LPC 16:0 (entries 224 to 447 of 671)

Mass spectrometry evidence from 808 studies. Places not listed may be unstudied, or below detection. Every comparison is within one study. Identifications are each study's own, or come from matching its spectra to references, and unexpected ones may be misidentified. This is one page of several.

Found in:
  leaf (Ginkgo biloba) [1 study]
  mycelium (Glomerella cingulata) [1 study]
  seed (Glycine max) [1 study]
  nasal cavity (Homo sapiens) [1 study]
  HONE-1 cells (Homo sapiens) [1 study]
  HL-60 cells (Homo sapiens) [1 study]
  T47D cells (Homo sapiens) [1 study]
  MT-4 cells (Homo sapiens) [1 study]
  myometrium (Homo sapiens) [1 study]
  colorectal tumor (Homo sapiens) [1 study]
  carotid atherosclerotic plaque (Homo sapiens) [1 study]
  NCI-H28 cells (Homo sapiens) [1 study]
  bronchoalveolar lavage fluid (Homo sapiens with Mycoplasma pneumoniae) [1 study]
  iPSC-derived neural cells (Homo sapiens) [1 study]
  aortic valve (Homo sapiens) [1 study]
  HEK293T cells (Homo sapiens) [1 study]
  vagina (Homo sapiens) [1 study]
  iPSC-derived brain organoids (Homo sapiens) [1 study]
  heart left ventricle (Homo sapiens) [1 study]
  colostrum (Homo sapiens) [1 study]
  HK-2 cells (Homo sapiens) [1 study]
  U2OS cells (Homo sapiens) [1 study]
  neuroblastoma PDX-derived organoid cells (Homo sapiens) [1 study]
  breast cancer xenograft (Homo sapiens with Mus musculus) [1 study]
  breast cancer xenograft (Homo sapiens with Mus musculus with Gallus gallus) [1 study]
  DLD-1 cells (Homo sapiens) [1 study]
  LIM1215 cells (Homo sapiens) [1 study]
  endometrial cancer cells (Homo sapiens) [1 study]
  stomach (Homo sapiens) [1 study]
  diabetic foot ulcer (Homo sapiens with Staphylococcus aureus) [1 study]
  platelets (Homo sapiens) [1 study]
  THLE-2 cells (Homo sapiens) [1 study]
  NCI-H460 cells (Homo sapiens) [1 study]
  HEC-1-B cells (Homo sapiens) [1 study]
  left atrial appendage (Homo sapiens) [1 study]
  CD14+ monocytes (Homo sapiens) [1 study]
  thrombus (Homo sapiens) [1 study]
  skin fibroblasts (Homo sapiens) [1 study]
  N/TERT-1 cells (Homo sapiens) [1 study]
  A549 cells (Homo sapiens with Alphainfluenzavirus influenzae) [1 study]
  786-O xenograft tumor (Homo sapiens with Mus musculus) [1 study]
  glioma cells (Homo sapiens) [1 study]
  kidney (Homo sapiens) [1 study]
  vitreous humor (Homo sapiens) [1 study]
  biliary organoids (Homo sapiens) [1 study]
  cortical organoids (Homo sapiens) [1 study]
  podocytes (Homo sapiens) [1 study]
  gastric cancer cell lines (Homo sapiens) [1 study]
  AGS cells (Homo sapiens with Helicobacter pylori) [1 study]
  AGS cells (Homo sapiens with Helicobacter pylori with Latilactobacillus sakei) [1 study]
  corneal epithelial cells (Homo sapiens) [1 study]
  corneal epithelial cells (Homo sapiens with Panax notoginseng) [1 study]
  A2780/DDP cells (Homo sapiens) [1 study]
  H1975 cells (Homo sapiens) [1 study]
  breast (Homo sapiens) [1 study]
  bronchial epithelial lining fluid (Homo sapiens) [1 study]
  sputum (Homo sapiens) [1 study]
  Ramos cells (Homo sapiens) [1 study]
  B cells (Homo sapiens with Human gammaherpesvirus 4) [1 study]
  PC-3M cells (Homo sapiens) [1 study]
  lung (Homo sapiens) [1 study]
  skin (Homo sapiens) [1 study]
  patient-derived xenograft tumor (Homo sapiens with Mus musculus) [1 study]
  breast tumor (Homo sapiens) [1 study]
  meconium (Homo sapiens) [1 study]
  leukocytes (Homo sapiens) [1 study]
  HepaRG cells (Homo sapiens) [1 study]
  hepatocytes (Homo sapiens) [1 study]
  blood plasma (Homo sapiens with Trypanosoma brucei) [1 study]
  gingiva (Homo sapiens) [1 study]
  oropharynx (Homo sapiens) [1 study]
  uterine fluid (Homo sapiens) [1 study]
  meningioma (Homo sapiens) [1 study]
  blood plasma (Homo sapiens with Plasmodium falciparum) [1 study]
  MCF-7 cells (Homo sapiens) [1 study]
  MDA-MB-231 cells (Homo sapiens) [1 study]
  activated T cells (Homo sapiens) [1 study]
  milk (Homo sapiens) [1 study]
  pancreatic islets (Homo sapiens) [1 study]
  esophageal squamous cell carcinoma cells (Homo sapiens) [1 study]
  glioblastoma xenograft (Homo sapiens with Mus musculus) [1 study]
  brain organoids (Homo sapiens) [1 study]
  nasal mucus (Homo sapiens) [1 study]
  regulatory T cells (Homo sapiens) [1 study]
  colorectum (Homo sapiens) [1 study]
  OVCAR-8 cells (Homo sapiens) [1 study]
  786-O cells (Homo sapiens) [1 study]
  corpus callosum (Homo sapiens) [1 study]
  PANC-1 cells (Homo sapiens) [1 study]
  SW1990 cells (Homo sapiens) [1 study]
  pancreas (Homo sapiens) [1 study]
  Panc 10.05 cells (Homo sapiens) [1 study]
  synovial fluid (Homo sapiens) [1 study]
  ISE6 cells (Ixodes scapularis) [1 study]
  ISE6 cells (Ixodes scapularis with Anaplasma phagocytophilum) [1 study]
  ISE6 cells (Ixodes scapularis with Borrelia burgdorferi) [1 study]
  ISE6 cells (Ixodes scapularis with Rickettsia buchneri) [1 study]
  leaf (Kandelia obovata) [1 study]
  leaf (Knautia arvensis) [1 study]
  fine root (Knautia arvensis) [1 study]
  leaf (Lathyrus pratensis) [1 study]
  fine root (Lathyrus pratensis) [1 study]
  shoot (Lavandula angustifolia) [1 study]
  promastigotes (Leishmania donovani) [1 study]
  hemolymph plasma (Litopenaeus vannamei with Vibrio parahaemolyticus) [1 study]
  leaf (Lotus corniculatus) [1 study]
  fine root (Lotus corniculatus) [1 study]
  bud (Lycium barbarum) [1 study]
  larva (Lysiphlebia japonica) [1 study]
  pupa (Lysiphlebia japonica) [1 study]
  anterior insular cortex (Macaca fascicularis) [1 study]
  parietal cortex (Macaca fascicularis) [1 study]
  primary visual cortex (Macaca fascicularis) [1 study]
  colon (Macaca fascicularis) [1 study]
  blood plasma (Macaca fascicularis with Plasmodium knowlesi) [1 study]
  bone marrow plasma (Macaca fascicularis with Plasmodium knowlesi) [1 study]
  blood plasma (Macaca mulatta with Plasmodium coatneyi) [1 study]
  bone marrow plasma (Macaca mulatta with Plasmodium knowlesi) [1 study]
  hemolymph (Macrobrachium rosenbergii) [1 study]
  hepatopancreas (Macrobrachium rosenbergii) [1 study]
  flower bud (Malus domestica) [1 study]
  root (Medicago sativa) [1 study]
  leaf (Medicago sativa) [1 study]
  seed (Medicago truncatula) [1 study]
  leaf (Medicago x varia) [1 study]
  fine root (Medicago x varia) [1 study]
  blood serum (Moschus berezovskii) [1 study]
  bone marrow mesenchymal stromal cells (Mus musculus) [1 study]
  glioblastoma (Mus musculus) [1 study]
  cecal contents (Mus musculus with Clostridioides difficile) [1 study]
  duodenal contents (Mus musculus) [1 study]
  jejunal contents (Mus musculus) [1 study]
  ileal contents (Mus musculus) [1 study]
  enthesis interstitial fluid (Mus musculus) [1 study]
  EO771 cells (Mus musculus) [1 study]
  cancer-associated adipocytes (Mus musculus) [1 study]
  sperm (Mus musculus) [1 study]
  hematopoietic stem cells (Mus musculus) [1 study]
  B16 cells (Mus musculus) [1 study]
  oral squamous cell carcinoma (Mus musculus) [1 study]
  femur (Mus musculus) [1 study]
  heart left ventricle (Mus musculus) [1 study]
  group 2 innate lymphoid cells (Mus musculus) [1 study]
  feces (Mus musculus with Rhizopus microsporus) [1 study]
  hepatocellular carcinoma (Mus musculus) [1 study]
  jejunum (Mus musculus) [1 study]
  medial prefrontal cortex (Mus musculus) [1 study]
  skin wound (Mus musculus) [1 study]
  feces (Mus musculus with Limosilactobacillus fermentum) [1 study]
  spleen B cells (Mus musculus) [1 study]
  4T1 tumor (Mus musculus) [1 study]
  skin (Mus musculus) [1 study]
  tear fluid (Mus musculus) [1 study]
  KPC cells (Mus musculus) [1 study]
  MSIE cells (Mus musculus) [1 study]
  feces (Mus musculus with Saccharomyces boulardii) [1 study]
  MC3T3-E1 cells (Mus musculus) [1 study]
  C2C12 cells (Mus musculus) [1 study]
  intestine (Mus musculus) [1 study]
  hepatocytes (Mus musculus) [1 study]
  left ventricle (Mus musculus) [1 study]
  milk (Mus musculus) [1 study]
  liver tumor (Mus musculus) [1 study]
  CD4+ T cells (Mus musculus) [1 study]
  colorectal tumor (Mus musculus) [1 study]
  colon contents (Mus musculus with Toxoplasma gondii) [1 study]
  subcutaneous adipose tissue (Mus musculus) [1 study]
  renal proximal tubule cells (Mus musculus) [1 study]
  colonic contents (Mus musculus) [1 study]
  gut contents (Mus musculus) [1 study]
  intestinal contents (Mus musculus with Escherichia coli) [1 study]
  stomach (Mus musculus) [1 study]
  inner ear (Mus musculus) [1 study]
  NIH-3T3 cells (Mus musculus) [1 study]
  epididymal white adipose tissue (Mus musculus) [1 study]
  visceral white adipose tissue (Mus musculus) [1 study]
  embryonic stem cells (Mus musculus) [1 study]
  prostate (Mus musculus) [1 study]
  placenta (Mus musculus) [1 study]
  fetal serum (Mus musculus) [1 study]
  brown adipose tissue (Mus musculus) [1 study]
  urine (Mus musculus) [1 study]
  embryonic fibroblasts (Mus musculus) [1 study]
  bone marrow-derived megakaryocytes (Mus musculus) [1 study]
  megakaryocytes (Mus musculus) [1 study]
  bone marrow-derived macrophages (Mus musculus) [1 study]
  macrophages (Mus musculus) [1 study]
  retina (Mus musculus) [1 study]
  blood serum (Mus musculus with Babesia microti) [1 study]
  colon contents (Mus musculus with Trichinella spiralis) [1 study]
  alveolar macrophages (Mus musculus) [1 study]
  bone marrow stromal cells (Mus musculus) [1 study]
  bone marrow monocytes (Mus musculus) [1 study]
  leaf (Nicotiana benthamiana) [1 study]
  leaf (Nicotiana tabacum with Bacillus velezensis) [1 study]
  root (Nicotiana tabacum) [1 study]
  blood serum (Oreochromis niloticus) [1 study]
  longissimus dorsi muscle (Oryctolagus cuniculus) [1 study]
  abdominal aorta (Oryctolagus cuniculus) [1 study]
  seed (Oryza sativa) [1 study]
  blood plasma (Ovis aries) [1 study]
  colonic contents (Ovis aries) [1 study]
  skeletal muscle satellite cells (Ovis aries) [1 study]
  rumen contents (Ovis aries) [1 study]
  milk (Ovis aries) [1 study]
  root (Paeonia lactiflora) [1 study]
  left ventricle (Papio anubis) [1 study]
  rhizome (Paris fargesii) [1 study]
  rhizome (Paris forrestii) [1 study]
  rhizome (Paris polyphylla) [1 study]
  rhizome (Paris polyphylla var. yunnanensis) [1 study]
  mycelium (Penicillium italicum) [1 study]
  mycelium (Pholiota adiposa) [1 study]
  leaf (Piper sarmentosum) [1 study]
  flower (Piper sarmentosum) [1 study]
  fruit (Piper sarmentosum) [1 study]
  root (Piper sarmentosum) [1 study]
  stem (Piper sarmentosum) [1 study]
  leaf (Plantago lanceolata) [1 study]
  fine root (Plantago lanceolata) [1 study]
  leaf (Plantago media) [1 study]
  fine root (Plantago media) [1 study]
  leaf (Populus deltoides) [1 study]
  phloem (Populus deltoides) [1 study]